## Flower versus leaf small molecules in Oldenlandia corymbosa

Oldenlandia corymbosa is a small Rubiaceae herb closely related to the medicinal O. diffusa. Flowers and leaves were taken from nursery-grown plants during flowering, with each sample pooled from six plants. Extracts were measured by targeted LC-MS/MS in positive-ion mode.

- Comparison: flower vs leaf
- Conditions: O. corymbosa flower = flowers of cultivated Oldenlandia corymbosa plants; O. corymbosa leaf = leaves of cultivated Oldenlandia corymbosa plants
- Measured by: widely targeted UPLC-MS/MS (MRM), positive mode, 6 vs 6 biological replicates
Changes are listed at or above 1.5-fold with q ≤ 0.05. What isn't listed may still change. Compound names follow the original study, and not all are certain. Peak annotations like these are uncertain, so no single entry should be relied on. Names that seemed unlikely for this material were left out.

Of 31 compounds tested, 9 were higher and 10 lower in “O. corymbosa flower” than in “O. corymbosa leaf”.

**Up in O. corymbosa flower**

| molecule | factor | same direction in |
| --- | --- | --- |
| Cyanidin 3-glucoside | 38× | 6/6 |
| 2-Aminoadipic acid | 9.2× | 6/6 |
| Luteolin 7-glucoside (tentative) | 5.9× | 6/6 |
| Putrescine | 2.8× | 6/6 |
| Nicotianamine | 2.1× | 6/6 |
| Choline | 2× | 6/6 |
| Pipecolic acid | 1.9× | 6/6 |
| Agmatine | 1.8× | 6/6 |
| N-Acetylputrescine | 1.8× | 6/6 |

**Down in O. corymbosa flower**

| molecule | factor | same direction in |
| --- | --- | --- |
| 1-Hydroxy-2-methylanthraquinone (tentative) | 71× | 6/6 |
| Geniposide | 28× | 6/6 |
| 1-Hydroxy-3-methoxyanthraquinone | 8.6× | 6/6 |
| Caffeylscandoside | 4.7× | 6/6 |
| Methylasperuloside | 4.1× | 6/6 |
| 10-Dehydrogeniposide | 3.7× | 6/6 |
| 4,5-Dicaffeoylquinic acid | 3.3× | 6/6 |
| Tyramine | 2.6× | 6/6 |
| Benzoic acid | 1.8× | 6/6 |
| Betaine | 1.6× | 6/6 |

Flowers hold much more of the anthocyanin cyanidin 3-glucoside (38-fold) and more luteolin 7-glucoside. Leaves are richer in the iridoid glycosides geniposide, caffeylscandoside and methylasperuloside, and in a methylated hydroxyanthraquinone (71-fold). The polyamines putrescine, agmatine and N-acetylputrescine are modestly higher in flowers.